## Rumen metabolites in Small Tail Han lambs fed Zanthoxylum bungeanum essential oil at 10 mL/kg versus a basal diet

Lambs of the Small Tail Han breed, male and about three months old when the trial began, received a basal diet with or without 10 mL/kg of Zanthoxylum bungeanum (Sichuan pepper) essential oil for 52 days before rumen contents were sampled. Polar metabolites in the mixed solid–liquid digesta were measured by HILIC LC-MS. Such essential oils are tested as natural feed additives thought to modulate rumen microbes and digestive enzyme activity.

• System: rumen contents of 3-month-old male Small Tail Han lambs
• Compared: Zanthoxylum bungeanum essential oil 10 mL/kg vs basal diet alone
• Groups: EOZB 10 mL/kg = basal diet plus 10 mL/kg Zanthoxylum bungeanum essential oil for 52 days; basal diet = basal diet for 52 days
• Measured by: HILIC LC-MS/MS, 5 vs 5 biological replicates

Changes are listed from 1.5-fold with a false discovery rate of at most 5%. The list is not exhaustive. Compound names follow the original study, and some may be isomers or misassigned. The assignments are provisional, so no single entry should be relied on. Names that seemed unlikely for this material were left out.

Of 158 compounds tested, 1 was higher and none lower in “EOZB 10 mL/kg” than in “basal diet”.

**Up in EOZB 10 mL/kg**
• Hydroxy-alpha-sanshool; 120×, q=0.002

Hydroxy-alpha-sanshool, the characteristic pungent amide of Zanthoxylum fruit, rose significantly. Its rise therefore traces the supplement's own constituents in the rumen and is not a sign of altered fermentation.